**TG 18:1_20:4_22:6**

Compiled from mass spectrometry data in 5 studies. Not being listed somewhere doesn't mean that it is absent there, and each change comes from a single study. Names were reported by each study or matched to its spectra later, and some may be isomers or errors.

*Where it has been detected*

* liver (Mus musculus): 2 studies
* blood plasma (Homo sapiens): 1 study
* blood plasma (Mus musculus): 1 study
* kidney (Mus musculus): 1 study

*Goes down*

* avasimibe vs none, both on a high-fat diet — kidneys of 8-month-old female C57BL/6J mice — 2.5× (n=3)